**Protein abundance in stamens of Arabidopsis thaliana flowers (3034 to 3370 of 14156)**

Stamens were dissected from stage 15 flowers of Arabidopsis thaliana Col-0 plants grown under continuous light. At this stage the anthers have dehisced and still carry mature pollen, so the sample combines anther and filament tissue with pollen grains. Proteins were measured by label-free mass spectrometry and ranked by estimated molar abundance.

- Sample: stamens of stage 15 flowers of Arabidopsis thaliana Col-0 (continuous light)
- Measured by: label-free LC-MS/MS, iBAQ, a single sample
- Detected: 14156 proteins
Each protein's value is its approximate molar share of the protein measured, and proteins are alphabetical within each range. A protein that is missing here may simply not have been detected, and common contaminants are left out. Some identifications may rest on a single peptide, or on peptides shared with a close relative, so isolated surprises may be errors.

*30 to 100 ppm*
Gene,Name
2ODDC23.1,Homoarginine-6-hydroxylase 2-ODD-C23.1
4CLL8,4-coumarate--CoA ligase-like 8
AAE1,Butanoate--CoA ligase AAE1
AAE5,"Probable acyl-activating enzyme 5, peroxisomal"
AATP2,"ADP,ATP carrier protein 2, chloroplastic"
ABCC2,ABC transporter C family member 2
ABCG20,ABC transporter G family member 20
ABCI7,"Protein ABCI7, chloroplastic"
ACH2,Acyl-CoA hydrolase 2
ACT12,Actin-12
AEE9,Probable acyl-activating enzyme 9
AGD12,ADP-ribosylation factor GTPase-activating protein AGD12
AMC1,Metacaspase-1
AMT1-4,Ammonium transporter 1 member 4
AP17,AP-2 complex subunit sigma
APSR1,Protein ALTERED PHOSPHATE STARVATION RESPONSE 1
ASA2,"Anthranilate synthase alpha subunit 2, chloroplastic"
ASN3,Asparagine synthetase [glutamine-hydrolyzing] 3
At1g03030,(thale cress) hypothetical protein
At1g05205,Hexokinase-1 protein
At1g09150,(thale cress) hypothetical protein
At1g10640,Polygalacturonase
At1g14210,Uncharacterized protein
At1g21065,Uncharacterized protein At1g21065
At1g21630,Calcium-binding EF hand family protein
At1g21850,Sks8
At1g23690,DUF220 domain-containing protein
At1g28580,GDSL esterase/lipase At1g28580
At1g29380,Carbohydrate-binding X8 domain superfamily protein
At1g36730,Probable eukaryotic translation initiation factor 5-1
At1g43690,Uncharacterized protein At1g43690
At1g44820,At1g44820
At1g48090,Calcium-dependent lipid-binding family protein
At1g59710,Actin cross-linking protein (DUF569)
At1g64850,At1g64850/F13O11_15
At1g66070,Eukaryotic translation initiation factor 3 subunit J
At1g66680,AR401
At1g69340,(thale cress) hypothetical protein
At2g01410,NHL domain-containing protein
At2g16710,"Iron-sulfur assembly protein IscA-like 1, mitochondrial"
At2g19680,Copia-like retroelement pol polyprotein
At2g19880,ceramide glucosyltransferase
At2g20280,Zinc finger CCCH domain-containing protein 21
At2g20940,DUF1279 domain-containing protein
At2g25310,ER membrane protein complex subunit-like protein (DUF2012)
At2g25430,Putative clathrin assembly protein At2g25430
At2g28430,At2g28430/T1B3.5
At2g33255,Haloacid dehalogenase-like hydrolase domain-containing protein At2g33255
At2g34970,Translation initiation factor eIF2B subunit epsilon
At2g35450,Uncharacterized protein At2g35450
At2g36885,Expressed protein
AT2G40316,
At2g41040,"Uncharacterized methyltransferase At2g41040, chloroplastic"
At2g42710,Uncharacterized protein At2g42710
At2g44310,(thale cress) hypothetical protein
At2g44540,Endoglucanase 12
At2g46000,At2g46000
At3g01850,Ribulose-phosphate 3-epimerase
At3g11740,Protein LURP-one-related 10
AT3G11950,
At3g15410,Leucine-rich repeat (LRR) family protein
At3g19340,Aminopeptidase (DUF3754)
At3g20100,Uncharacterized protein
At3g22290,Endoplasmic reticulum vesicle transporter protein
At3g23325,Uncharacterized protein At3g23325
At3g25150,AT3g25150/MJL12_9
At3g45310,Thiol protease aleurain-like
At3g45770,"Enoyl-[acyl-carrier-protein] reductase, mitochondrial"
At3g53075,SUEL-type lectin domain-containing protein
At3g54240,Hydrolase
AT3G56430,
AT3G59870,
At4g03020,Transducin family protein
At4g04320,Malonyl-CoA decarboxylase family protein
At4g04360,"Transmembrane protein, putative (DUF1068)"
At4g16180,Uncharacterized protein
At4g23680,Bet v I/Major latex protein domain-containing protein
At4g26965,NADH dehydrogenase [ubiquinone] 1 alpha subcomplex subunit 12
At4g28480,DNAJ heat shock family protein
At4g31790,Probable diphthine methyl ester synthase
At4g39680,SAP domain-containing protein
At5g02890,HXXXD-type acyl-transferase family protein
AT5G03880,
AT5G05480,
At5g06660,Calcium load-activated calcium channel
At5g07340,Calnexin homolog 2
At5g11680,Classical AGP protein
At5g11900,Translation machinery-associated protein 22
At5g19050,Uncharacterized protein
At5g22020,At5g22020
At5g23535,(thale cress) hypothetical protein
At5g27390,PsbP C-terminal domain-containing protein
At5g42220,AT5g42220/K5J14_2
At5g42770,(thale cress) hypothetical protein
At5g45170,Haloacid dehalogenase-like hydrolase (HAD) superfamily protein
At5g45960,GDSL esterase/lipase At5g45960
At5g46200,Neprosin PEP catalytic domain-containing protein
At5g49900,Non-lysosomal glucosylceramidase
AT5G51400,
At5g55530,(thale cress) hypothetical protein
At5g56260,Putative 4-hydroxy-4-methyl-2-oxoglutarate aldolase 3
AT5G57860,
At5g58110,AT5g58110/k21l19_90
At5g60460,Protein transport protein Sec61 subunit beta
At5g64400,(thale cress) hypothetical protein
At5g66720,Probable protein phosphatase 2C 80
ATG3,Autophagy-related protein 3
AXR1,NEDD8-activating enzyme E1 regulatory subunit AXR1
BAM1,"Beta-amylase 1, chloroplastic"
BGAL6,Beta-galactosidase 6
BRN1,RNA-binding protein BRN1
CALS9,Callose synthase 9
CBBY,CBBY-like protein
CBF5,H/ACA ribonucleoprotein complex subunit 4
CBSCBSPB3,CBS domain-containing protein CBSCBSPB3
CBSDUF1,DUF21 domain-containing protein At4g14240
CCR4-1,Carbon catabolite repressor protein 4 homolog 1
CDKF-1,Cyclin-dependent kinase F-1
CGS1,"Cystathionine gamma-synthase 1, chloroplastic"
CHMP1B,ESCRT-related protein CHMP1B
CID5,Polyadenylate-binding protein-interacting protein 5
CLMP1,Protein CLMP1
CLPX3,"CLP protease regulatory subunit CLPX3, mitochondrial"
CLSC5,Probable methyltransferase At1g29790
CML14,Probable calcium-binding protein CML14
CML35,Probable calcium-binding protein CML35
COG5,Conserved oligomeric Golgi complex subunit 5
COG7,Conserved oligomeric Golgi complex subunit 7
CP33,"RNA-binding protein CP33, chloroplastic"
CPK5,Calcium-dependent protein kinase 5
CPSF73-I,Cleavage and polyadenylation specificity factor subunit 3-I
CSN1,COP9 signalosome complex subunit 1
CSN4,COP9 signalosome complex subunit 4
CSN6A,COP9 signalosome complex subunit 6a
CSP3,Cold shock domain-containing protein 3
CUL3A,Cullin-3A
CYB561A,Transmembrane ascorbate ferrireductase 1
CYP37,"Peptidyl-prolyl cis-trans isomerase CYP37, chloroplastic"
CYP75B1,Flavonoid 3'-monooxygenase
CYP82G1,Dimethylnonatriene synthase
CYP89A9,Cytochrome P450 89A9
DEX1,Protein DEFECTIVE IN EXINE FORMATION 1
DGK7,Diacylglycerol kinase 7
DHAPRD,"Glycerol-3-phosphate dehydrogenase [NAD(+)] 1, chloroplastic"
DHDPS2,"4-hydroxy-tetrahydrodipicolinate synthase 2, chloroplastic"
DPMS1,Dolichol-phosphate mannosyltransferase subunit 1
DRP2A,Dynamin-2A
DTX35,Protein DETOXIFICATION 35
ECA2,"Calcium-transporting ATPase 2, endoplasmic reticulum-type"
ENODL13,Early nodulin-like protein 13
ENT1,Equilibrative nucleotide transporter 1
ERD15,Protein EARLY RESPONSIVE TO DEHYDRATION 15
ERDJ2B,DnaJ protein ERDJ2B
ERDJ3A,DnaJ protein ERDJ3A
FATA,"Oleoyl-acyl carrier protein thioesterase 1, chloroplastic"
FER2,"Ferritin-2, chloroplastic"
FHIT,Bifunctional bis(5'-adenosyl)-triphosphatase/adenylylsulfatase FHIT
FHY,Bifunctional riboflavin kinase/FMN phosphatase
FOLD1,"Bifunctional protein FolD 1, mitochondrial"
FREE1,Protein FREE1
FTSZ2-1,"Cell division protein FtsZ homolog 2-1, chloroplastic"
FYPP1,Phytochrome-associated serine/threonine-protein phosphatase 1
GAE2,UDP-glucuronate 4-epimerase 2
GATA,"Glutamyl-tRNA(Gln) amidotransferase subunit A, chloroplastic/mitochondrial"
GB210,Nuclear pore complex protein GP210
GC1,"Epimerase family protein SDR39U1 homolog, chloroplastic"
GEBPL,GLABROUS1 enhancer-binding protein-like
GET1,Protein GET1
GGAT2,Glutamate--glyoxylate aminotransferase 2
GGH3,Probable gamma-glutamyl hydrolase 3
GGT3,Glutathione hydrolase 3
GH3.3,Indole-3-acetic acid-amido synthetase GH3.3
GLYR2,"Glyoxylate/succinic semialdehyde reductase 2, chloroplastic"
GPA1,Guanine nucleotide-binding protein alpha-1 subunit
GRH1,GRR1-like protein 1
GSNAP,Gamma-soluble NSF attachment protein
GSTU16,Glutathione S-transferase U16
GSTU27,Glutathione S-transferase U27
GT-2,Trihelix transcription factor GT-2
HEMB1,"Delta-aminolevulinic acid dehydratase 1, chloroplastic"
HISN2,"Histidine biosynthesis bifunctional protein hisIE, chloroplastic"
HISN8,"Histidinol dehydrogenase, chloroplastic"
HMG1,3-hydroxy-3-methylglutaryl-coenzyme A reductase 1
HMGB3,High mobility group B protein 3
HMGB4,High mobility group B protein 4
HOL1,Thiocyanate methyltransferase 1
HPCA1,Leucine-rich repeat receptor protein kinase HPCA1
IBL1,Transcription factor IBH1-like 1
ICS2,"Isochorismate synthase 2, chloroplastic"
IGPS,"Indole-3-glycerol phosphate synthase, chloroplastic"
ILA,Protein ILITYHIA
IMDH2,"3-isopropylmalate dehydrogenase 2, chloroplastic"
INVB,Probable alkaline/neutral invertase B
IP5P14,Type II inositol polyphosphate 5-phosphatase 14
IPP2,"Isopentenyl-diphosphate Delta-isomerase II, chloroplastic"
ISA3,"Isoamylase 3, chloroplastic"
ISPH,"4-hydroxy-3-methylbut-2-enyl diphosphate reductase, chloroplastic"
ITPK4,"Inositol 1,3,4-trisphosphate 5/6-kinase 4"
KINB2,SNF1-related protein kinase regulatory subunit beta-2
LGALDH,L-galactose dehydrogenase
LIF2,Heterogeneous nuclear ribonucleoprotein Q
LIR1,"Light-regulated protein 1, chloroplastic"
LOG8,Cytokinin riboside 5'-monophosphate phosphoribohydrolase LOG8
LPA3,Protein LPA3
LPPG,Lipid phosphate phosphatase gamma
LSF1,"Phosphoglucan phosphatase LSF1, chloroplastic"
LSM6A,Sm-like protein LSM6A
MAP1A,Methionine aminopeptidase 1A
MBF1B,Multiprotein-bridging factor 1b
MES10,Methylesterase 10
MFDX2,"Adrenodoxin-like protein 2, mitochondrial"
MIF2,Mini zinc finger protein 2
MIOX5,Inositol oxygenase 5
MOS11,Protein MODIFIER OF SNC1 11
MRF1,MA3 DOMAIN-CONTAINING TRANSLATION REGULATORY FACTOR 1
MRSA2,Peptide methionine sulfoxide reductase A2
MSR1,Protein MANNAN SYNTHESIS-RELATED 1
MTK,Methylthioribose kinase
MVD2,"Diphosphomevalonate decarboxylase MVD2, peroxisomal"
NFYC1,Nuclear transcription factor Y subunit C-1
NHL10,NDR1/HIN1-like protein 10
NHL12,NDR1/HIN1-like protein 12
NIFU1,"NifU-like protein 1, chloroplastic"
NIFU4,"NifU-like protein 4, mitochondrial"
NLP2,"Deaminated glutathione amidase, chloroplastic/cytosolic"
NOP5-2,Probable nucleolar protein 5-2
NPF1.2,Protein NRT1/ PTR FAMILY 1.2
NPF8.1,Protein NRT1/ PTR FAMILY 8.1
NRPB11,"DNA-directed RNA polymerases II, IV and V subunit 11"
NUDT7,Nudix hydrolase 7
NUP50A,Nuclear pore complex protein NUP50A
NUP98A,Nuclear pore complex protein NUP98A
OEP80,"Outer envelope protein 80, chloroplastic"
OVA6,"Proline--tRNA ligase, chloroplastic/mitochondrial"
P4H1,Prolyl 4-hydroxylase 1
PAHX,Phytanoyl-CoA dioxygenase
PAL1,Phenylalanine ammonia-lyase 1
PAP9,"Probable plastid-lipid-associated protein 9, chloroplastic"
PBE2,Proteasome subunit beta type-5-B
PDLP5,Plasmodesmata-located protein 5
PDX2,Probable pyridoxal 5'-phosphate synthase subunit PDX2
PFD6,Prefoldin subunit 6
PIP,Proline iminopeptidase
PLT2,Putative polyol transporter 2
PNC2,Peroxisomal adenine nucleotide carrier 2
PP16-1,16 kDa phloem protein 1
PP2AB2,Serine/threonine protein phosphatase 2A 55 kDa regulatory subunit B beta isoform
PPC3-1.2,Probable protein phosphatase 2C 20
PPD6,"PsbP domain-containing protein 6, chloroplastic"
PRA1B3,PRA1 family protein B3
PSP,"Phosphoserine phosphatase, chloroplastic"
PTAC16,"Protein PLASTID TRANSCRIPTIONALLY ACTIVE 16, chloroplastic"
PVA22,Vesicle-associated protein 2-2
RABA1A,Ras-related protein RABA1a
RABA1B,Ras-related protein RABA1b
RABA1F,Ras-related protein RABA1f
RABG2,Ras-related protein RABG2
RAD52-1,"DNA repair RAD52-like protein 1, mitochondrial"
RALFL19,Protein RALF-like 19
RANGAP2,RAN GTPase-activating protein 2
RBP47B',Polyadenylate-binding protein RBP47B'
REM19,B3 domain-containing protein REM19
REN1,Rho GTPase-activating protein REN1
RGTA1,Geranylgeranyl transferase type-2 subunit alpha 1
RH52,DEAD-box ATP-dependent RNA helicase 52
RH6,DEAD-box ATP-dependent RNA helicase 6
RLPH2,Tyrosine-protein phosphatase RLPH2
RNP1,Heterogeneous nuclear ribonucleoprotein 1
RPL27AC,Large ribosomal subunit protein uL15x
RPP1C,Large ribosomal subunit protein P1y
RPS1,Small ribosomal subunit protein bS1c
RPS15D,Small ribosomal subunit protein uS19x
RPS16-1,Small ribosomal subunit protein bS16cy
RPS17C,Small ribosomal subunit protein eS17x
RPS19,Small ribosomal subunit protein uS19m
rps5,Small ribosomal subunit protein uS5c
rps8,Small ribosomal subunit protein uS8c
RRA3,Arabinosyltransferase RRA3
RTM2,Protein RESTRICTED TEV MOVEMENT 2
SAL3,"Probable 3'(2'),5'-bisphosphate nucleotidase 3"
SAT5,Serine acetyltransferase 5
SBE2.1,"1,4-alpha-glucan-branching enzyme 2-1, chloroplastic/amyloplastic"
SDR2b,Short-chain dehydrogenase/reductase 2b
SEC10a,Exocyst complex component SEC10a
SEC1A,Berberine bridge enzyme-like 1
SEC23D,Protein transport protein SEC23 D
SEC5A,Exocyst complex component SEC5A
SEC6,Exocyst complex component SEC6
SNX1,Sorting nexin 1
SNX2A,Sorting nexin 2A
SPH23,S-protein homolog 23
SPPA,"Serine protease SPPA, chloroplastic"
SQE3,Squalene epoxidase 3
SQE5,Squalene epoxidase 5
SRK2G,Serine/threonine-protein kinase SRK2G
SRP-54C,Signal recognition particle subunit SRP54 3
STR11,"Rhodanese-like domain-containing protein 11, chloroplastic"
SUR1,S-alkyl-thiohydroximate lyase SUR1
SWEET14,Bidirectional sugar transporter SWEET14
SYNC3,"Asparagine--tRNA ligase, cytoplasmic 3"
SYP71,Syntaxin-71
TAAC,"Thylakoid ADP,ATP carrier protein, chloroplastic"
TAT,Tyrosine aminotransferase
TBL39,Protein trichome birefringence-like 39
TDT,Tonoplast dicarboxylate transporter
TDX,TPR repeat-containing thioredoxin TDX
TET7,Tetraspanin-7
TGG3,Putative myrosinase 3
TIC22,"Protein TIC 22, chloroplastic"
TIC22L,"Protein TIC 22-like, chloroplastic"
TIF3D1,Eukaryotic translation initiation factor 3 subunit D
TIM17-2,Mitochondrial import inner membrane translocase subunit TIM17-2
TMN4,Transmembrane 9 superfamily member 4
TOM6,Mitochondrial import receptor subunit TOM6 homolog
TOPP8,Serine/threonine-protein phosphatase PP1 isozyme 8
TPC1,Two pore calcium channel protein 1
TPR3,
TRS130,Trafficking protein particle complex II-specific subunit 130 homolog
TUBB7,Tubulin beta-7 chain
TUBG1,Tubulin gamma-1 chain
TYRAAT2,"Arogenate dehydrogenase 2, chloroplastic"
UBA2C,UBP1-associated protein 2C
UGT71C4,Flavonol 3-O-glucosyltransferase UGT71C4
UGT88A1,UDP-glycosyltransferase 88A1
UKL5,Uridine kinase-like protein 5
VAC14,Protein VAC14 homolog
VAMP727,Vesicle-associated membrane protein 727
VHA-a1,V-type proton ATPase subunit a1
VHA-E3,V-type proton ATPase subunit E3
VPS41,Vacuolar protein sorting-associated protein 41 homolog
VSR2,Vacuolar-sorting receptor 2
VTI11,Vesicle transport v-SNARE 11
WAV2,Alpha/beta hydrolase domain-containing protein WAV2
WEB1,Protein WEAK CHLOROPLAST MOVEMENT UNDER BLUE LIGHT 1
WHY3,"Single-stranded DNA-binding protein WHY3, chloroplastic"
XDH1,Xanthine dehydrogenase 1
XPO1,Protein EXPORTIN 1A